Metabolites in superior versus inferior spikelet grains of rice at 15 days after flowering

On a rice panicle, superior spikelets flower earlier and fill their grains faster than inferior spikelets. Dehulled grains of both types were taken from ambient-temperature field plots 15 days after flowering and compared by untargeted liquid chromatography–mass spectrometry in negative ion mode.

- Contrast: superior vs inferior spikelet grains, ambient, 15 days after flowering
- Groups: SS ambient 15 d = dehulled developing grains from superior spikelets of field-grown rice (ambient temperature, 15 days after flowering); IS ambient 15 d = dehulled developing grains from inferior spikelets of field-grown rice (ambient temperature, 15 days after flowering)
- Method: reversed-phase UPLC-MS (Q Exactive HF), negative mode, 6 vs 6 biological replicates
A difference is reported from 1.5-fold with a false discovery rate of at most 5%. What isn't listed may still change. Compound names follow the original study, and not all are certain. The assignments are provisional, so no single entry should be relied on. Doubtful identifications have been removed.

Of 57 compounds compared, 6 were higher and 1 lower in “SS ambient 15 d” than in “IS ambient 15 d”.

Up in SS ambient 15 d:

| compound | fold change | same direction in |
| --- | --- | --- |
| 2'-Deoxymugineic acid | 3.9x | 6/6 |
| Glycerophosphoethanolamine | 3.8x | 6/6 |
| N-Acetylglutamic acid | 2.3x | 6/6 |
| LPE 18:0 | 1.8x | 6/6 |
| Isovitexin | 1.8x | 6/6 |
| Fructose 6-phosphate | 1.6x | 6/6 |

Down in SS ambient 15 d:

| metabolite | fold change | same direction in |
| --- | --- | --- |
| LPI 18:3 | 1.5x | 6/6 |

Superior grains had more 2'-deoxymugineic acid, a phytosiderophore involved in iron transport, and more glycerophosphoethanolamine and N-acetylglutamic acid. Because inferior grains lag in development, these differences partly reflect the stage each grain type has reached rather than spikelet position alone.